**Pyroglutamine**

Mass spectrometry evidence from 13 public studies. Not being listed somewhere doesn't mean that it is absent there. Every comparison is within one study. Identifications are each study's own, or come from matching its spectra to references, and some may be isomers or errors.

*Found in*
blood plasma (Homo sapiens) | 4 studies
blood serum (Mus musculus) | 2 studies
bronchial epithelial lining fluid (Homo sapiens) | 1 study
nasal lavage fluid (Homo sapiens) | 1 study
sputum (Homo sapiens) | 1 study
Ramos cells (Homo sapiens) | 1 study
urine (Homo sapiens) | 1 study
seed (Medicago truncatula) | 1 study
blood plasma (Mus musculus) | 1 study
liver (Mus musculus) | 1 study
skeletal muscle (Mus musculus) | 1 study
embryonic stem cells (Mus musculus) | 1 study
blood serum (Rattus norvegicus) | 1 study

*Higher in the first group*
human EDTA blood plasma from adults in HLA-identical sibling stem cell transplant pairs; transplant recipients without GVHD (day 90) vs healthy sibling donors: 2-fold (n=30)

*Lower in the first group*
human EDTA blood plasma from adults in HLA-identical sibling stem cell transplant pairs; acute GVHD onset vs no GVHD (day 90), allogeneic stem cell transplant recipients: 1.6-fold (n=26)